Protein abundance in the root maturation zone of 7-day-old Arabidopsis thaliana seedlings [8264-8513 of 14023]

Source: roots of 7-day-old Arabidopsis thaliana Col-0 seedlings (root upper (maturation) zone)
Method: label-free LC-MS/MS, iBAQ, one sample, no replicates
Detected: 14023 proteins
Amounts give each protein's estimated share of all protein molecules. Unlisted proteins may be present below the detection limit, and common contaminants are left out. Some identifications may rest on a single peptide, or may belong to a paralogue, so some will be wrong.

Gene	Description	Share (ppm)
ABCG6	ABC transporter G family member 6	3.3
TOPP5	Serine/threonine-protein phosphatase PP1 isozyme 5	3.3
AHL8	AT-hook motif nuclear-localized protein 8	3.3
AMC7	Metacaspase-7	3.3
At5g65660	Uncharacterized protein At5g65660	3.3
At3g45830	DEUBAD domain-containing protein	3.3
LSF1	Phosphoglucan phosphatase LSF1, chloroplastic	3.3
MAX2	F-box protein MAX2	3.3
At3g52240	Transcriptional regulator ATRX	3.3
CKL10	Casein kinase 1-like protein 10	3.3
UGT79B10	UDP-glycosyltransferase 79B10	3.3
At5g65180	AT5G65180 protein	3.3
COPT6	Copper transporter 6	3.3
At1g27620	Putative hypersensitivity-related protein	3.3
At2g32910	Uncharacterized protein At2g32910	3.3
NCS1	Purine-uracil permease NCS1	3.3
ALA4	Probable phospholipid-transporting ATPase 4	3.3
At5g62865	(thale cress) hypothetical protein	3.3
DIR18	Dirigent protein 18	3.3
At4g20325	Ribonuclease H2 subunit B	3.3
OPT4	Oligopeptide transporter 4	3.3
At3g26960	Pollen Ole e 1 allergen and extensin family protein	3.3
SOQ1	Protein SUPPRESSOR OF QUENCHING 1, chloroplastic	3.3
At5g40530	Ribosomal RNA-processing protein 8	3.3
SRF3	Protein STRUBBELIG-RECEPTOR FAMILY 3	3.3
At1g07550	Probable LRR receptor-like serine/threonine-protein kinase At1g07550	3.3
PUKI	Pseudouridine kinase	3.3
At4g01350	Putative CHP-rich zinc finger protein	3.3
At3g12080	Uncharacterized protein At3g12080	3.3
MED13	Mediator of RNA polymerase II transcription subunit 13	3.3
PDK	[Pyruvate dehydrogenase (acetyl-transferring)] kinase, mitochondrial	3.3
At5g52882	AT5G52882 protein	3.3
At3g03120	ADP-ribosylation factor	3.3
DNMT2	tRNA (cytosine(38)-C(5))-methyltransferase 2	3.3
SYP23	Syntaxin-23	3.3
At3g26100	RCC1-like domain-containing protein	3.3
At3g44620	acid phosphatase	3.3
PLMT	Phosphatidyl-N-methylethanolamine N-methyltransferase	3.3
ATL80	RING-H2 finger protein ATL80	3.3
At5g12260	Uncharacterized protein	3.3
At1g10350	J domain-containing protein	3.3
CHLH	Magnesium-chelatase subunit ChlH, chloroplastic	3.3
At2g42395	At2g42395	3.3
APX5	L-ascorbate peroxidase 5, peroxisomal	3.3
At5g18490	At5g18490	3.3
RLT1	Homeobox-DDT domain protein RLT1	3.3
OCT7	Organic cation/carnitine transporter 7	3.3
EDA35		3.3
CFIS1	Pre-mRNA cleavage factor Im 25 kDa subunit 1	3.3
GAE2	UDP-glucuronate 4-epimerase 2	3.3
RPA1B	Replication protein A 70 kDa DNA-binding subunit B	3.3
At3g09490	Uncharacterized protein	3.3
ARAD2	Probable arabinosyltransferase ARAD2	3.3
At5g41870	At5g41870	3.3
PMEI6	Pectinesterase inhibitor 6	3.3
At1g65720	(thale cress) hypothetical protein	3.3
GTF2H2	General transcription factor IIH subunit 2	3.3
PHT1-4	Inorganic phosphate transporter 1-4	3.3
At2g26810	Methyltransferase family protein	3.3
At3g26950	Transmembrane protein	3.2
SKL2	Probable inactive shikimate kinase like 2, chloroplastic	3.2
YLS7	Protein YLS7	3.2
FKGP	Bifunctional fucokinase/GDP-fucose pyrophosphorylase	3.2
EER5	Enhanced ethylene response protein 5	3.2
DDB2	Protein DAMAGED DNA-BINDING 2	3.2
CHMP1A	ESCRT-related protein CHMP1A	3.2
TUBG2	Tubulin gamma-2 chain	3.2
JOX1	Jasmonate-induced oxygenase 1	3.2
PMR5	Protein PMR5	3.2
SUVH1	Histone-lysine N-methyltransferase, H3 lysine-9 specific SUVH1	3.2
WIP1	WPP domain-interacting protein 1	3.2
TCP7	Transcription factor TCP7	3.2
At5g20140	(thale cress) hypothetical protein	3.2
At2g34750	RNA polymerase I specific transcription initiation factor RRN3 protein	3.2
At1g24160	Uncharacterized protein	3.2
PUB44	U-box domain-containing protein 44	3.2
At5g23340	(thale cress) hypothetical protein	3.2
AT1G28760		3.2
PCH2	Pachytene checkpoint protein 2 homolog	3.2
At4g22730	Leucine-rich repeat protein kinase family protein	3.2
NFXL1	NF-X1-type zinc finger protein NFXL1	3.2
SCY1	Preprotein translocase subunit SCY1, chloroplastic	3.2
GCH1	GTP cyclohydrolase 1	3.2
At5g48680	At5g48680	3.2
LIG4	DNA ligase 4	3.2
LOL2	Protein LOL2	3.2
At3g13760	Cysteine/Histidine-rich C1 domain family protein	3.2
TULP3	Tubby-like F-box protein 3	3.2
At4g28020	TsaA-like domain-containing protein	3.2
COP10	Constitutive photomorphogenesis protein 10	3.2
CYP86B1	Cytochrome P450 86B1	3.2
BLH10	BEL1-like homeodomain protein 10	3.2
QKY	Protein QUIRKY	3.2
BUB3.3	Mitotic checkpoint protein BUB3.3	3.2
LCR76	Putative defensin-like protein 9	3.2
MIZ1	Protein MIZU-KUSSEI 1	3.2
At1g32160	At1g32160/F3C3_6	3.2
CRY1	Cryptochrome-1	3.2
CBSX6	CBS domain-containing protein CBSX6	3.2
PILS6	Protein PIN-LIKES 6	3.2
At4g29950	Ypt/Rab-GAP domain of gyp1p superfamily protein	3.2
MICU	Calcium uptake protein, mitochondrial	3.2
At1g08760	Uncharacterized protein	3.2
DTX51	Protein DETOXIFICATION 51	3.2
SCL14	Scarecrow-like protein 14	3.2
At3g03140	Uncharacterized protein At3g03140	3.2
TRAF1A	TNF receptor-associated factor homolog 1a	3.2
YY1	Zinc finger transcription factor YY1	3.2
At5g25520	SPOC domain / Transcription elongation factor S-II protein	3.2
At1g23220	Dynein light chain	3.2
TCX5	Protein tesmin/TSO1-like CXC 5	3.2
LSM1B	Sm-like protein LSM1B	3.2
RLP12	Receptor-like protein 12	3.2
At3g60260	(thale cress) hypothetical protein	3.2
MNS4	Alpha-mannosidase I MNS4	3.2
SDP1	Triacylglycerol lipase SDP1	3.2
LUX	Transcription factor LUX	3.2
At1g34010	Uncharacterized protein	3.2
AT5G47020		3.2
ATJ11	Chaperone protein dnaJ 11, chloroplastic	3.2
DTX33	Protein DETOXIFICATION 33	3.2
At5g13970	U5 small nuclear ribonucleoprotein TSSC4	3.2
BSL3	Serine/threonine-protein phosphatase BSL3	3.2
At1g20300	Pentatricopeptide repeat-containing protein At1g20300, mitochondrial	3.2
AAP19-2	AP-1 complex subunit sigma-2	3.2
AT5G53440		3.2
SOL1	Carboxypeptidase SOL1	3.2
ATN1		3.2
GSH3	Probable glutamate dehydrogenase 3	3.2
At2g43235	Phosphoribosylformylglycinamidine synthase	3.1
OFUT9	O-fucosyltransferase 9	3.1
DEGP8	Protease Do-like 8, chloroplastic	3.1
PLP7	Patatin-like protein 7	3.1
CIP4.1		3.1
At3g22560	Acyl-CoA N-acyltransferases (NAT) superfamily protein	3.1
At3g42628	Phosphoenolpyruvate carboxylase	3.1
At4g04980	Uncharacterized protein At4g04980	3.1
UGT75B2	UDP-glycosyltransferase 75B2	3.1
SKIP1	F-box protein SKIP1	3.1
At5g08440	Transmembrane protein	3.1
GT14	Probable xyloglucan galactosyltransferase GT14	3.1
ACS12	Probable aminotransferase ACS12	3.1
CYP28	Peptidyl-prolyl cis-trans isomerase CYP28, chloroplastic	3.1
SPEAR3	Protein SPEAR3	3.1
At1g64600	At1g64600	3.1
AAE2	Isovalerate--CoA ligase AAE2	3.1
At4g35670	Polygalacturonase	3.1
VIL2	VIN3-like protein 2	3.1
At5g14440	Surfeit locus protein 2 (SURF2)	3.1
At4g33300	Probable disease resistance protein At4g33300	3.1
At4g38370	Phosphoglycerate mutase family protein	3.1
At5g40590	DC1 domain-containing protein	3.1
At4g10430	TMPIT-like protein	3.1
PAPS4	Nuclear poly(A) polymerase 4	3.1
PCMP-H75	Pentatricopeptide repeat-containing protein At2g25580	3.1
VPS34	Phosphatidylinositol 3-kinase VPS34	3.1
TBL25	Protein trichome birefringence-like 25	3.1
OFUT39	O-fucosyltransferase 39	3.1
PHL3	Protein PHR1-LIKE 3	3.1
At2g03690	Ubiquinone biosynthesis protein COQ4 homolog, mitochondrial	3.1
PP2C27	Probable protein phosphatase 2C 27	3.1
AGO3	Protein argonaute 3	3.1
NIC2	Nicotinamidase 2	3.1
At5g54920	(thale cress) hypothetical protein	3.1
VPS32.1	Vacuolar protein sorting-associated protein 32 homolog 1	3.1
APUM1	Pumilio homolog 1	3.1
TBL5	Protein trichome birefringence-like 5	3.1
At5g38220	Serine aminopeptidase S33 domain-containing protein	3.1
At2g21480	Probable receptor-like protein kinase At2g21480	3.1
FTSH8	ATP-dependent zinc metalloprotease FTSH 8, chloroplastic	3.1
OTU11	OVARIAN TUMOR DOMAIN-containing deubiquitinating enzyme 11	3.1
AT1G67890		3.1
TPS09	Terpenoid synthase 9	3.1
MIOX1	Inositol oxygenase 1	3.1
PUB43	U-box domain-containing protein 43	3.1
PHYC	Phytochrome C	3.1
At1g19690	At1g19690	3.1
MYB73	Transcription factor MYB73	3.1
At2g28310	Trimethylguanosine synthase (DUF707)	3.1
FLAP1	FLUCTUATING-LIGHT-ACCLIMATION protein 1, chloroplastic	3.1
CML24	Calcium-binding protein CML24	3.1
CLPD	Chaperone protein ClpD, chloroplastic	3.1
At1g65900	Plant/protein	3.1
At1g04800	At1g04800	3.1
At3g21290	(thale cress) hypothetical protein	3.1
RF298	Putative E3 ubiquitin-protein ligase RF298	3.1
DIT2-2	Dicarboxylate transporter 2.2, chloroplastic	3.1
RALFL32	Protein RALF-like 32	3.1
At2g23120	Expressed protein	3.1
CML12	Calmodulin-like protein 12	3.1
ATHX	Thioredoxin X, chloroplastic	3.1
At1g48960	Adenine nucleotide alpha hydrolases-like superfamily protein	3.1
At4g11800	Uncharacterized protein AT4g11800	3.1
PLDZETA1	Phospholipase D zeta 1	3.1
MRH6		3.1
At5g14500	glucose-6-phosphate 1-epimerase	3.1
PMI1	Protein PLASTID MOVEMENT IMPAIRED 1	3.1
COBL2	COBRA-like protein 2	3.1
HHP3	Heptahelical transmembrane protein 3	3.1
AFB3	Protein AUXIN SIGNALING F-BOX 3	3.1
AT2G21550		3.1
PP2C63	Probable protein phosphatase 2C 63	3.1
At5g64650	50S ribosomal protein L17	3.1
At3g60415	Phosphoglycerate mutase family protein	3
ABCG14	ABC transporter G family member 14	3
UROS	Uroporphyrinogen-III synthase, chloroplastic	3
NPF5.11	Protein NRT1/ PTR FAMILY 5.11	3
RH44	Putative DEAD-box ATP-dependent RNA helicase 44	3
KIN4A	Kinesin-like protein KIN-4A	3
MORC4	Protein MICRORCHIDIA 4	3
At1g52140	Avr9/Cf-9 rapidly elicited protein	3
At2g29900	Presenilin-like protein At2g29900	3
At3g20890	RNA-binding (RRM/RBD/RNP motifs) family protein	3
ABCG11	ABC transporter G family member 11	3
At5g15025	Paired amphipathic helix Sin3-like protein	3
At4g33720	Pathogenesis-related protein 1	3
At4g38225	Glycerol kinase	3
FCA	Flowering time control protein FCA	3
LA2	La protein 2	3
GSTF12	Glutathione S-transferase F12	3
PARN	Poly(A)-specific ribonuclease PARN	3
ISPE	4-diphosphocytidyl-2-C-methyl-D-erythritol kinase, chloroplastic	3
VDE1	Violaxanthin de-epoxidase, chloroplastic	3
At3g12180	Protein cornichon homolog 1	3
At5g66330	Leucine-rich repeat (LRR) family protein	3
At5g26610	At5g26610	3
At3g26360	Ribosomal protein S21 family protein	3
At5g66675	UPF0496 protein At5g66675	3
At2g43580	Endochitinase At2g43580	3
FRS4	Protein FAR1-RELATED SEQUENCE 4	3
HISN5B	Imidazoleglycerol-phosphate dehydratase 2, chloroplastic	3
KIN10C	Kinesin-like protein KIN-10C	3
At1g56130	Probable LRR receptor-like serine/threonine-protein kinase At1g56130	3
At2g20960	PEARLI 4 protein	3
At3g06770	Pectin lyase-like superfamily protein	3
EB1C	Microtubule-associated protein RP/EB family member 1C	3
BRIX1-1	Ribosome biogenesis protein BRX1 homolog 1	3
At4g01650	Polyketide cyclase / dehydrase and lipid transport protein	3
PTEN2B	Phosphatidylinositol 3,4,5-trisphosphate 3-phosphatase and protein-tyrosine-phosphatase PTEN2B	3
CML9	Calmodulin-like protein 9	3
DOF5.1	Dof zinc finger protein DOF5.1	3
At3g02490	Pentatricopeptide repeat-containing protein At3g02490, mitochondrial	3
At5g19960	Glycine-rich RNA-binding protein, putative	3
At3g01270	Probable pectate lyase 7	3
PBRP1	Plant-specific TFIIB-related protein 1	3
At5g51520	(thale cress) hypothetical protein	3
At4g13330	At4g13330	3
AT14A		3
BHLH130	Transcription factor bHLH130	3
At1g78890	At1g78890	3